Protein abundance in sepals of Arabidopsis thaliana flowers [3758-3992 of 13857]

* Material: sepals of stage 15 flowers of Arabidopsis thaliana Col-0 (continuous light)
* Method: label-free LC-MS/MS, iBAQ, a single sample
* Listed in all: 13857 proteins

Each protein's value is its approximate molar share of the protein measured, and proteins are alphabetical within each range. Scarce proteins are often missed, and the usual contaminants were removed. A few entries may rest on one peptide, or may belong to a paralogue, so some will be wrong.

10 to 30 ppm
* Probable acyl-activating enzyme 16, chloroplastic (AAE16) [Q9LK39]
* ABC transporter B family member 27 (ABCB27) [Q0WML0]
* ABC transporter C family member 10 (ABCC10) [Q9LYS2]
* ABC transporter G family member 11 (ABCG11) [Q8RXN0]
* Calcium-transporting ATPase 1 (ACA1) [Q37145]
* Accelerated cell death 11 (ACD11) [O64587]
* Putative peroxisomal acyl-coenzyme A oxidase 1.2 (ACX1.2) [Q9ZQP2]
* Acetolactate synthase small subunit 1, chloroplastic (AHASS1) [Q93YZ7]
* Protein AIG2 C (AIG2C) [Q9MBH1]
* Acetolactate synthase, chloroplastic (ALS) [P17597]
* THO complex subunit 4D (ALY4) [Q6NQ72]
* Ammonium transporter 1 member 1 (AMT1-1) [P54144]
* Anthranilate synthase alpha subunit 2, chloroplastic (ASA2) [P32069]
* Inter-alpha-trypsin inhibitor heavy chain-like protein (At1g19110) [AT1G19110]
* Regulator of chromosome condensation (RCC1) family protein (At1g19880) [AT1G19880]
* 2-oxoisovalerate dehydrogenase subunit alpha 1, mitochondrial (At1g21400) [Q9LPL5]
* S-protein homolog (At1g28305) [AT1G28305]
* MOSC domain-containing protein (At1g30910) [AT1G30910]
* Nascent polypeptide-associated complex subunit alpha-like protein 5 (At1g33040) [Q8LGC6]
* Uncharacterized protein At1g36050 (At1g36050) [AT1G36050]
* AAA-ATPase At1g43910 (At1g43910) [Q9LP11]
* Trafficking protein particle complex subunit (At1g51160) [AT1G51160]
* CREG-like beta-barrel domain-containing protein (At1g51560) [AT1G51560]
* RING-type E3 ubiquitin transferase (At1g52780) [AT1G52780]
* Probable LRR receptor-like serine/threonine-protein kinase At1g53430 (At1g53430) [C0LGG8]
* Uncharacterized protein (At1g56423) [AT1G56423]
* Actin cross-linking protein (DUF569) (At1g59710) [AT1G59710]
* Putative transferase At1g60990, chloroplastic (At1g60990) [Q681Y3]
* Uncharacterized GPI-anchored protein At1g61900 (At1g61900) [Q8GUI4]
* Eukaryotic translation initiation factor 3 subunit J (At1g66070) [AT1G66070]
* Glucan endo-1,3-beta-glucosidase 2 (At1g66250) [Q9C7U5]
* At1g68680 (At1g68680) [AT1G68680]
* Uncharacterized protein (At1g69250) [AT1G69250]
* Eukaryotic translation initiation factor 2A (At1g73180) [AT1G73180]
* Probable protein phosphatase 2C 17 (At1g78200) [Q8L7I4]
* Peroxynitrite isomerase Rv2717c (At1g79260) [O64527]
* NHL domain-containing protein (At2g01410) [AT2G01410]
* Putative clathrin assembly protein At2g01600 (At2g01600) [Q8LBH2]
* Iron-sulfur assembly protein IscA-like 1, mitochondrial (At2g16710) [Q8LBM4]
* Zinc finger CCCH domain-containing protein 21 (At2g20280) [Q9SK74]
* Uncharacterized protein At2g23090 (At2g23090) [O64818]
* Tropinone reductase homolog At2g29300 (At2g29300) [Q42182]
* Hydroxyacylglutathione hydrolase 2, mitochondrial (At2g31350) [Q9SID3]
* Plant invertase/pectin methylesterase inhibitor superfamily protein (At2g31425) [AT2G31425]
* Uncharacterized protein At2g38770 (At2g38770) [AT2G38770]
* ABC1 atypical kinase-like domain-containing protein (At2g39190) [AT2G39190]
* Putative phospholipase (At2g39420) [AT2G39420]
* Uncharacterized protein At2g39795, mitochondrial (At2g39795) [Q8W487]
* Uncharacterized protein At2g42710 (At2g42710) [AT2G42710]
* GDSL esterase/lipase At2g42990 (At2g42990) [Q67ZI9]
* Nucleusenvelope protein (At2g43630) [AT2G43630]
* NADH dehydrogenase [ubiquinone] 1 alpha subcomplex assembly factor 3 (At2g44525) [AT2G44525]
* At3g01250 (At3g01250) [AT3G01250]
* Putative 4-hydroxy-4-methyl-2-oxoglutarate aldolase 1 (At3g02770) [Q9M8R9]
* AT3g03330/T21P5_25 (At3g03330) [AT3G03330]
* Probable transcription factor At3g04930 (At3g04930) [Q9CAV7]
* AT3G10460
* (thale cress) hypothetical protein (At3g13845) [AT3G13845]
* (thale cress) hypothetical protein (At3g18790) [AT3G18790]
* Uncharacterized protein At3g18940 (At3g18940) [AT3G18940]
* Cell differentiation protein RCD1 homolog (At3g20800) [AT3G20800]
* Pyridoxamine 5'-phosphate oxidase family protein (At3g21140) [AT3G21140]
* Eukaryotic translation initiation factor 3 subunit C (At3g22860) [AT3G22860]
* 6,7-dimethyl-8-ribityllumazine synthase (At3g32930) [AT3G32930]
* Endoglucanase 16 (At3g43860) [Q8VYG3]
* At3g45050 (At3g45050) [AT3G45050]
* E3 UFM1-protein ligase 1 homolog (At3g46220) [Q9LX73]
* Uncharacterized protein (At3g46630) [AT3G46630]
* AT3g52570/F22O6_50 (At3g52570) [AT3G52570]
* Uncharacterized protein (At3g53560) [AT3G53560]
* At4g01410 (At4g01410) [AT4G01410]
* Protein phosphatase methylesterase 1 (At4g10050) [AT4G10050]
* (thale cress) hypothetical protein (At4g10140) [AT4G10140]
* Probable methyltransferase PMT17 (At4g10440) [Q9SZX8]
* AT4G21445
* Ribosomal protein L25/Gln-tRNA synthetase, anti-codon-binding domain-containing protein (At4g23620) [AT4G23620]
* AT4G30720
* Uncharacterized protein (At4g32930) [AT4G32930]
* RNA-binding (RRM/RBD/RNP motifs) family protein (At4g35785) [AT4G35785]
* AT5G08580
* BIIDXI-like protein At5g11420 (At5g11420) [Q9LYE7]
* SWI/SNF complex component SNF12 homolog (At5g14170) [Q9FMT4]
* AT5G14540 protein (At5g14540) [AT5G14540]
* Zinc finger CCCH domain-containing protein 58 (At5g18550) [Q6NPN3]
* H/ACA ribonucleoprotein complex subunit 2 (At5g20160) [AT5G20160]
* Uncharacterized protein At5g23575 (At5g23575) [AT5G23575]
* Probable protein phosphatase 2C 71 (At5g24940) [Q4PSE8]
* Calcium-binding EF hand family protein (At5g28830) [AT5G28830]
* Thaumatin-like protein (At5g40020) [AT5G40020]
* AT5G40490
* Putative ion channel POLLUX-like 2 (At5g43745) [Q940Y9]
* Protein ROOT HAIR DEFECTIVE 3 homolog 2 (At5g45160) [Q9FKE9]
* ATPase, vacuolar ER assembly factor, Vma12 (At5g52980) [AT5G52980]
* AT5G54940
* Isopentenyl-diphosphate delta-isomerase (At5g55610) [AT5G55610]
* AT5G58740
* AT5G59840
* Protein transport protein Sec61 subunit beta (At5g60460) [AT5G60460]
* HXXXD-type acyl-transferase family protein (At5g67150) [AT5G67150]
* Succinate dehydrogenase assembly factor 4, mitochondrial (At5g67490) [AT5G67490]
* Ubiquitin-like modifier-activating enzyme atg7 (ATG7) [Q94CD5]
* Defensin-like protein 193 (ATTI2) [O22866]
* BRASSINOSTEROID INSENSITIVE 1-associated receptor kinase 1 (BAK1) [Q94F62]
* BRCA1-associated RING domain protein 1 (BARD1) [F4I443]
* Beta-galactosidase 2 (BGAL2) [Q9LFA6]
* RNA-binding protein BRN1 (BRN1) [Q8LFS6]
* Callose synthase 10 (CALS10) [Q9SJM0]
* DUF21 domain-containing protein At4g14240 (CBSDUF1) [Q67XQ0]
* DUF21 domain-containing protein At4g33700 (CBSDUF6) [Q8VZI2]
* Basic endochitinase B (CHI-B) [P19171]
* Class V chitinase (ChiC) [O81862]
* Casein kinase 1-like protein 2 (CKL2) [Q9CAI5]
* Clp protease adapter protein ClpF, chloroplastic (CLPF) [Q67Y99]
* Conserved oligomeric Golgi complex subunit 3 (COG3) [F4HQ84]
* Ubiquinone biosynthesis O-methyltransferase, mitochondrial (COQ3) [O49354]
* Cytochrome c oxidase subunit 6b-3 (COX6B-3) [Q9SUD3]
* Chaperonin 60 subunit beta 3, chloroplastic (CPN60B3) [C0Z361]
* COP9 signalosome complex subunit 6a (CSN6A) [Q8W206]
* Carboxyl-terminal-processing peptidase 1, chloroplastic (CTPA1) [F4KHG6]
* Probable carboxylesterase 5 (CXE5) [Q9FX94]
* Cytochrome B5 isoform C (CYTB5-C) [Q9ZNV4]
* Protein DEFECTIVE IN EXINE FORMATION 1 (DEX1) [F4IYM4]
* Phospho-2-dehydro-3-deoxyheptonate aldolase 1, chloroplastic (DHS1) [P29976]
* Probable zinc metalloprotease EGY1, chloroplastic (EGY1) [Q949Y5]
* Equilibrative nucleotide transporter 1 (ENT1) [Q8VXY7]
* Eukaryotic peptide chain release factor subunit 1-1 (ERF1-1) [Q39097]
* Expansin-A15 (EXPA15) [O80622]
* Ferredoxin C 2, chloroplastic (FDC2) [Q9C7Y4]
* Receptor-like protein kinase FERONIA (FER) [Q9SCZ4]
* Fasciclin-like arabinogalactan protein 15 (FLA15) [Q9FT45]
* Fasciclin-like arabinogalactan protein 18 (FLA18) [Q93W32]
* Phytochrome-associated serine/threonine-protein phosphatase 1 (FYPP1) [Q9SX52]
* Gibberellin-regulated protein 4 (GASA4) [P46690]
* Guanine nucleotide-binding protein subunit beta (GB1) [P49177]
* Small ribosomal subunit protein mS75 (GCD1) [Q9LVA9]
* GLABROUS1 enhancer-binding protein-like (GEBPL) [Q9SB42]
* GLABRA2 expression modulator (GEM) [Q8S8F8]
* Glucuronokinase 1 (GLCAK1) [Q93ZC9]
* Glucosamine 6-phosphate N-acetyltransferase (GNA1) [Q9LFU9]
* Alpha-1,3-mannosyl-glycoprotein 2-beta-N-acetylglucosaminyltransferase (GNTI) [Q9XGM8]
* Glutathione S-transferase U1 (GSTU1) [Q9ZW30]
* Trihelix transcription factor GTL1 (GTL1) [Q9C882]
* Protein SCO1 homolog 1, mitochondrial (HCC1) [Q8VYP0]
* Bifunctional phosphatase IMPL2, chloroplastic (HISN7) [Q6NPM8]
* Probable cadmium/zinc-transporting ATPase HMA1, chloroplastic (HMA1) [Q9M3H5]
* High mobility group B protein 2 (HMGB2) [O49596]
* Hydroxymethylglutaryl-CoA lyase, mitochondrial (HMGCL) [O81027]
* IAA-amino acid hydrolase ILR1-like 2 (ILL2) [P54970]
* Calcium-binding protein KIC (KIC) [Q9ZPX9]
* Sphingoid long-chain bases kinase 2, mitochondrial (LCKB2) [O82359]
* L-type lectin-domain containing receptor kinase IV.1 (LECRK41) [O80939]
* Lipoxygenase 3, chloroplastic (LOX3) [Q9LNR3]
* Sm-like protein LSM6A (LSM6A) [Q9M1Z3]
* Lupeol synthase 1 (LUP1) [Q9C5M3]
* Multiple C2 domain and transmembrane region protein 6 (MCTP6) [Q9SKA3]
* Protein GET4 (MDC12.19) [Q6GKV1]
* Adrenodoxin-like protein 2, mitochondrial (MFDX2) [Q8S904]
* Mitochondrial Rho GTPase 2 (MIRO2) [F4J0W4]
* Mannosyl-oligosaccharide 1,2-alpha-mannosidase MNS1 (MNS1) [Q9C512]
* Mannosyl-oligosaccharide 1,2-alpha-mannosidase MNS2 (MNS2) [Q8H116]
* Molybdopterin synthase catalytic subunit (MOCS2) [O22827]
* Multiple organellar RNA editing factor 5, chloroplastic/mitochondrial (MORF5) [Q9C7Y2]
* Protein MANNAN SYNTHESIS-RELATED 1 (MSR1) [Q9LU40]
* Acyl carrier protein 1, mitochondrial (MTACP1) [P53665]
* Protein NAR1 (NAR1) [Q94CL6]
* Nucleobase-ascorbate transporter 3 (NAT3) [Q8GZD4]
* Aquaporin NIP1-1 (NIP1-1) [Q8VZW1]
* Protein NRT1/ PTR FAMILY 1.2 (NPF1.2) [Q9M817]
* Nudix hydrolase 15, mitochondrial (NUDT15) [Q8GYB1]
* Nudix hydrolase 26, chloroplastic (NUDT26) [Q9CAF2]
* Light-harvesting complex-like protein OHP1, chloroplastic (OHP1) [O81208]
* Oligopeptide transporter 4 (OPT4) [Q9FME8]
* Prolyl 4-hydroxylase 1 (P4H1) [Q9ZW86]
* Probable prolyl 4-hydroxylase 7 (P4H7) [Q8L970]
* Pectin acetylesterase 5 (PAE5) [Q9SR22]
* Probable plastid-lipid-associated protein 11, chloroplastic (PAP11) [O81304]
* Peptide deformylase 1A, chloroplastic/mitochondrial (PDF1A) [Q9FV53]
* Probable manganese-transporting ATPase PDR2 (PDR2) [Q9LT02]
* Peroxidase 3 (PER3) [O23044]
* Protein PHOX4 (PHOX4) [F4JTI1]
* Pyridoxal reductase, chloroplastic (PLR1) [Q56Y42]
* Chloroplast processing peptidase (PLSP1) [Q8H0W1]
* Photosystem I assembly factor PSA3, chloroplastic (PSA3) [Q9M3C6]
* Vesicle-associated protein 4-1 (PVA41) [Q1ECE0]
* Polygalacturonase QRT3 (QRT3) [O49432]
* Ras-related protein RABA1d (RABA1D) [Q9SN35]
* Ras-related protein RABD2a (RABD2A) [P28188]
* Cysteine and histidine-rich domain-containing protein RAR1 (RAR1) [Q9SE33]
* Polyadenylate-binding protein RBP47B' (RBP47B') [Q8VXZ9]
* Protein RER1B (RER1B) [O48671]
* DEAD-box ATP-dependent RNA helicase 21 (RH21) [P93008]
* DEAD-box ATP-dependent RNA helicase 3, chloroplastic (RH3) [Q8L7S8]
* Protein RMD5 homolog (RMD5) [Q9T075]
* Large ribosomal subunit protein eL20w (RPL18AD) [Q8L7K0]
* Arabinosyltransferase RRA3 (RRA3) [Q9LN62]
* Secretory carrier-associated membrane protein 4 (SCAMP4) [Q9C6X2]
* Serine/arginine-rich SC35-like splicing factor SCL30 (SCL30) [Q8L3X8]
* Exocyst complex component SEC10a (SEC10a) [X5JA13]
* Protein SIEVE ELEMENT OCCLUSION A (SEOA) [Q93XX2]
* Chromatin remodeling protein SHL (SHL) [Q9FEN9]
* GCN5-related N-acetyltransferase 1, chloroplastic (SNAT2) [Q9C666]
* Cytosolic sulfotransferase 11 (SOT11) [Q8RV79]
* Protein SEEDLING PLASTID DEVELOPMENT 1 (SPD1) [F4J3R7]
* Transcription elongation factor SPT6 homolog (SPT6) [A8MS85]
* BTB/POZ domain-containing protein SR1IP1 (SR1IP1) [Q66GP0]
* Probable starch synthase 4, chloroplastic/amyloplastic (SS4) [Q0WVX5]
* FACT complex subunit SSRP1 (SSRP1) [Q05153]
* Sucrose transport protein SUC1 (SUC1) [Q39232]
* Sucrose synthase 3 (SUS3) [Q9M111]
* Syntaxin-32 (SYP32) [Q9LK09]
* Tetraspanin-3 (TET3) [Q9M1E7]
* Tubulin-folding cofactor B (TFCB) [Q67Z52]
* Mitochondrial import inner membrane translocase subunit TIM50 (TIM50) [Q8VYE2]
* TOM1-like protein 3 (TOL3) [Q9LPL6]
* Mitochondrial import receptor subunit TOM20-4 (TOM20-4) [P82805]
* Tetraspanin-20 (TOM2AH1) [Q9SVU4]
* Tetraspanin-18 (TOM2AH2) [Q93XY5]
* Tropinone reductase homolog At2g29330 (TRI) [Q9ZW16]
* Protein TRANSPARENT TESTA GLABRA 1 (TTG1) [Q9XGN1]
* Tubulin beta-7 chain (TUBB7) [P29515]
* Ubiquitin-conjugating enzyme E2 7 (UBC7) [Q42540]
* Ubiquitin-like protein 5 (UBL5) [Q9FGZ9]
* UDP-glycosyltransferase 85A2 (UGT85A2) [Q9ZWJ3]
* UDP-glycosyltransferase 87A2 (UGT87A2) [O64733]
* UDP-glycosyltransferase 90A1 (UGT90A1) [Q9ZVX4]
* Regulator of nonsense transcripts 1 homolog (UPF1) [Q9FJR0]
* E3 ubiquitin-protein ligase UPL2 (UPL2) [Q8H0T4]
* Urease (URE) [Q9SR52]
* UDP-glucuronic acid decarboxylase 5 (UXS5) [Q9SN95]
* Vacuolar protein sorting-associated protein 35A (VPS35A) [Q7X659]
* Vacuolar protein sorting-associated protein 51 homolog (VPS51) [Q0WQ75]
* Thioredoxin-like 3-1, chloroplastic (WCRKC1) [Q9FG36]
* Protein WEAK CHLOROPLAST MOVEMENT UNDER BLUE LIGHT 1 (WEB1) [O48724]
* LIM domain-containing protein WLIM2b (WLIM2B) [Q9M047]
* Metal-nicotianamine transporter YSL1 (YSL1) [Q6R3L0]